== Metabolites identified in whole Eisenia fetida earthworms exposed to triclosan or methyl-triclosan ==

Adult compost earthworms (Eisenia fetida) were each kept for 14 days in worm bedding spiked with the antimicrobial triclosan or its transformation product methyl-triclosan, across a range of concentrations including an unspiked control. Methyl-triclosan forms from triclosan during wastewater treatment and in soil amended with sewage sludge. Whole worms were flash-frozen, freeze-dried, extracted with acetonitrile, methanol and water, and analysed by gas chromatography-mass spectrometry after derivatization. Peaks were identified against authentic standards run on the same instrument.

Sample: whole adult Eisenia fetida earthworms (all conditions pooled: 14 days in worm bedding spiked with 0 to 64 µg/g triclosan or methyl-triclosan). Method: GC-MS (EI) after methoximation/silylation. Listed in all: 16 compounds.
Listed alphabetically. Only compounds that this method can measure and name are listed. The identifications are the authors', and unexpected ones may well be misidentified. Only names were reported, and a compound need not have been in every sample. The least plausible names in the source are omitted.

Adenosine
Glucose
Glycine
Heptadecanoic acid
Leucine
Malic acid
Maltose
myo-Inositol
Palmitic acid
Phenylalanine
Proline
Putrescine
Serine
Succinic acid
Tyrosine
Valine

Identification was targeted to compounds with authentic standards; the names include amino acids, the TCA-cycle intermediates succinic and malic acid, sugars, myo-inositol, saturated fatty acids, adenosine and the polyamine putrescine. Worms were extracted whole, including gut contents, so sugars such as maltose may partly reflect the bedding and corn-based diet.